# Metabolites of Manchurian walnut embryos at 50 versus 30 days after pollination

Embryos were dissected from developing fruit of Manchurian walnut (Juglans mandshurica) at 30 and 50 days after natural pollination. At both stages the kernel has not yet hardened. Extracts were profiled with a widely targeted LC-MS/MS method that monitors a predefined panel of plant metabolites by multiple reaction monitoring.

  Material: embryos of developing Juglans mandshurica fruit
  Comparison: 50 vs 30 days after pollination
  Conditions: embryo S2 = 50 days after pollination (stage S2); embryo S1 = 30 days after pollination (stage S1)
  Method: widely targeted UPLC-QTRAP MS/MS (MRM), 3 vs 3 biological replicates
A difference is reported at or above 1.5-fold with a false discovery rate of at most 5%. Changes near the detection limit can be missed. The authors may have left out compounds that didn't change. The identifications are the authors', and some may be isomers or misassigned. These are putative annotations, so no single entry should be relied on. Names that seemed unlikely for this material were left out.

Of 120 compounds compared, 56 were higher and 16 lower in “embryo S2” than in “embryo S1”.

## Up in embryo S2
metabolite,fold_change,same_direction_in
LPC 18:0,27×,3/3
S-Adenosylhomocysteine,26×,3/3
Tyrosine,25×,3/3
Pyroglutamic acid,18×,3/3
IMP,14×,3/3
AMP,13×,3/3
Histidine,11×,3/3
Threonine,11×,3/3
Xanthine,9.1×,3/3
LPE 18:3,8.7×,3/3
LPC 18:2,8.6×,3/3
UMP,8.6×,3/3
Homoserine,8.5×,3/3
Pro-Leu,7.7×,3/3
GMP,7.1×,3/3
Valine,6.8×,3/3
LPC 16:0,6.6×,3/3
"4,6-HHDP-glucose",6.4×,3/3
CMP,5.3×,3/3
Phenylalanine,5.1×,3/3
LPE 16:0,5×,3/3
Ala-Phe,4.8×,3/3
N-Acetylglutamic acid,4.3×,3/3
Xanthosine,4.2×,3/3
Glycerophosphocholine,4.2×,3/3
LPC 18:1,4.1×,3/3
LPC 18:3,3.9×,3/3
Val-Phe,3.8×,3/3
UDP-glucose,3.7×,3/3
LPE 18:1,3.6×,3/3
Malonic acid,3.4×,3/3
Ribose,3.4×,3/3
Lysine,3.4×,3/3
Thymidine,3.3×,3/3
Adenine,3.2×,3/3
"9,10,13-TriHOME",3.2×,3/3
Isocitric acid,3.2×,3/3
Quinic acid,3.1×,3/3
Glutathione disulfide,3×,3/3
9-HODE,3×,3/3
Hypoxanthine,3×,3/3
Uracil,2.9×,3/3
13-HODE,2.8×,3/3
Citric acid,2.6×,3/3
Glutamine,2.5×,3/3
Deoxycytidine,2.4×,3/3
Phytosphingosine,2.4×,3/3
LPE 18:2,2.2×,3/3
Aspartic acid,2.1×,3/3
13-Hydroxyoctadecatrienoic acid,2.1×,3/3
Guanosine,2×,3/3
Proline,2×,3/3
Pro-Phe,1.9×,3/3
Linoleic acid,1.7×,3/3
Sucrose,1.6×,3/3
Galactinol,1.5×,3/3

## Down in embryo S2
compound,fold_change,same_direction_in
Dihydroxyacetone phosphate,11×,3/3
Riboflavin,9.2×,3/3
3-O-p-Coumaroylquinic acid,7.2×,3/3
Salicylic acid,7.1×,3/3
5-p-Coumaroylquinic acid,7×,3/3
Fumaric acid,4.4×,3/3
Gluconic acid,3.2×,3/3
Chlorogenic acid,2.7×,3/3
Arachidic acid,2.7×,3/3
Cryptochlorogenic acid,2.6×,3/3
Guanine,2.5×,3/3
Nicotianamine,2.3×,3/3
Galacturonic acid,2.2×,3/3
Shikimic acid,2.1×,3/3
Glucuronic acid,2.1×,3/3
Glucose,1.9×,3/3

Nucleoside monophosphates (IMP, AMP, UMP, GMP, CMP), several free amino acids and lysophospholipids such as LPC 18:0 and LPE 18:3 are higher at 50 days. Hydroxycinnamoylquinic acids (chlorogenic acid and its p-coumaroyl analogues), riboflavin and dihydroxyacetone phosphate are lower.